TG 18:1_18:2_20:0

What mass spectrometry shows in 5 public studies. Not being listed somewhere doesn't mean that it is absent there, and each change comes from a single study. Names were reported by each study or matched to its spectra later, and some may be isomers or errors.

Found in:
- liver (Mus musculus) — 2 studies
- seed (Coffea arabica) — 1 study
- milk (Mus musculus) — 1 study
- colon contents (Mus musculus) — 1 study
- colon contents (Mus musculus with Trichinella spiralis) — 1 study